# TG 18:2_38:3

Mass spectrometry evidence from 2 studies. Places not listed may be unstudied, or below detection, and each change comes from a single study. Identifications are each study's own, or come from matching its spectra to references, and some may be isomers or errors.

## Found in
• breast cancer cell lines (Homo sapiens) | 1 study
• EO771 cells (Mus musculus) | 1 study

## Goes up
• palmitoleic acid (5 µM, 2 days) vs DMSO — mouse EO771 breast cancer cells — 4.7× (n=3)